TG 16:0_18:0_18:2

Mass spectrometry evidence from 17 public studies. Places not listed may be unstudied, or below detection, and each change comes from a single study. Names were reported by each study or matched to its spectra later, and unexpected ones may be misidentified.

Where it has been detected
• liver (Mus musculus) | 2 studies
• blood plasma (Mus musculus) | 2 studies
• skin (Anas platyrhynchos) | 1 study
• coelomic fluid (Azumapecten farreri) | 1 study
• liver (Canis lupus familiaris) | 1 study
• seed (Coffea arabica) | 1 study
• CHO-K1 GS cells (Cricetulus griseus) | 1 study
• CHO-K1 cells (Cricetulus griseus) | 1 study
• CHO-DXB11 cells (Cricetulus griseus) | 1 study
• NCI-H460 cells (Homo sapiens) | 1 study
• HEC-1-B cells (Homo sapiens) | 1 study
• skin wound (Mus musculus) | 1 study
• heart (Mus musculus) | 1 study
• skin (Mus musculus) | 1 study
• milk (Mus musculus) | 1 study
• backfat (Sus scrofa) | 1 study
• liver (Sus scrofa) | 1 study